== Rabbit plasma metabolites 2 min after intravenous Nitroproston versus saline ==

Rabbits were injected into the ear vein with Nitroproston (0.25 mg/kg) or an equal volume of saline, and plasma was taken 2 minutes later. Nitroproston is an experimental anti-asthma drug that links prostaglandin E2 to a nitric oxide-donating glyceryl dinitrate fragment. Plasma was profiled by untargeted reverse-phase LC-MS, with compounds annotated by mass and fragmentation.

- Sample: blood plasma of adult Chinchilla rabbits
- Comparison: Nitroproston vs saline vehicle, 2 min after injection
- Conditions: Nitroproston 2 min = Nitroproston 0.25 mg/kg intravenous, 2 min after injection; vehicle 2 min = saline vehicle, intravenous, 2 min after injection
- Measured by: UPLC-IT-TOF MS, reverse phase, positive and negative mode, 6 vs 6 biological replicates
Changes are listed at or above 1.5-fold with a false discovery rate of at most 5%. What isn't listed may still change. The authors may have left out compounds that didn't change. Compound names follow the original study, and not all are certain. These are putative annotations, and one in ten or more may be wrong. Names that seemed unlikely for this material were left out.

Of 9 compounds compared, 1 was higher and 5 lower in “Nitroproston 2 min” than in “vehicle 2 min”.

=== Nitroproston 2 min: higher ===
compound	fold	same direction in	q
2-Aminoadipic acid	3.5x	6/6	0.009

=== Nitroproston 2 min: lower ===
compound	fold	same direction in	q
Phytosphingosine	2.8x	6/6	0.02
12-Ketodeoxycholic acid	2.3x	6/6	0.0003
CAR 18:1	2.2x	6/6	6e-05
Ursodeoxycholic acid	1.8x	6/6	0.005
Xanthine	1.7x	6/6	6e-05

Within 2 min, 2-aminoadipic acid is higher and two bile acids, oleoylcarnitine, xanthine and phytosphingosine are lower in treated plasma. Only features preselected as discriminating were reported, and the names are tentative annotations.